Deoxycholic acid 3-sulfate

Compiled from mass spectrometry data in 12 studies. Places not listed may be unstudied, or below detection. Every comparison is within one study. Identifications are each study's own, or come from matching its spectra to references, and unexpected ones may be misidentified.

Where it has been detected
* blood plasma (Homo sapiens) [4 studies]
* feces (Homo sapiens) [3 studies]
* meconium (Homo sapiens) [2 studies]
* blood serum (Homo sapiens) [2 studies]
* umbilical cord blood (Homo sapiens) [1 study]
* cecal contents (Mus musculus) [1 study]
* ileal contents (Rattus norvegicus) [1 study]

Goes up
* human blood plasma | Parkinson's disease vs healthy controls | 5.8x (n=20)